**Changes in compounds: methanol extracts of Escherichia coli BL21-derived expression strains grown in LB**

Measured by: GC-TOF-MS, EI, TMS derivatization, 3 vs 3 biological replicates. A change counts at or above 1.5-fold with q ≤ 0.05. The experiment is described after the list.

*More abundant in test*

| metabolite | fold | consistent replicates |
| --- | --- | --- |
| Alanine | 4.7× | 3/3 |
| GABA | 2.4× | 3/3 |
| Threonine | 2.2× | 3/3 |
| beta-Alanine | 1.8× | 3/3 |

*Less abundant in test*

| molecule | fold | consistent replicates |
| --- | --- | --- |
| 2-Hydroxyglutaric acid | 3.1× | 3/3 |
| Malic acid | 2.8× | 3/3 |
| Inosine | 2.2× | 3/3 |
| Adenosine | 2.1× | 3/3 |
| Putrescine | 1.9× | 3/3 |
| Glutamine | 1.9× | 3/3 |
| Pseudouridine | 1.7× | 3/3 |

What differed: IPTG plus PPDA vs no inducer, BL21(IL3) pET15b-eGFP. BL21(IL3) is an E. coli expression host in which the T7 RNA polymerase gene is controlled both by the lac operator, released by IPTG, and by an orthogonal riboswitch that responds to the synthetic ligand PPDA (pyrimido[4,5-d]pyrimidine-2,4-diamine). Cells carrying a pET15b plasmid encoding enhanced green fluorescent protein were grown in LB, then exposed to both IPTG and PPDA or left uninduced for 8 h at 20 °C. Intracellular metabolites were measured by gas chromatography–mass spectrometry.

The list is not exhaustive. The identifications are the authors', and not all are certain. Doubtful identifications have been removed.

Alanine shows the largest rise, with GABA, threonine and beta-alanine also higher, while 2-hydroxyglutarate, malate, several nucleosides (inosine, adenosine, pseudouridine), putrescine and glutamine fall. The study identified IPTG as the main factor affecting growth and metabolism, so these shifts may owe more to IPTG exposure than to the riboswitch ligand or to eGFP production itself.